TG 20:3_34:3

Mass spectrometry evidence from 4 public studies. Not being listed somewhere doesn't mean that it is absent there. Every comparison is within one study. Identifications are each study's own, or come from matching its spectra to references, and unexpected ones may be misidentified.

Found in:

blood serum (Homo sapiens) | 1 study
blood plasma (Homo sapiens) | 1 study
breast cancer cell lines (Homo sapiens) | 1 study
EO771 cells (Mus musculus) | 1 study

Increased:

mouse EO771 breast cancer cells | palmitoleic acid (5 µM, 2 days) vs DMSO | 9.9x (n=3)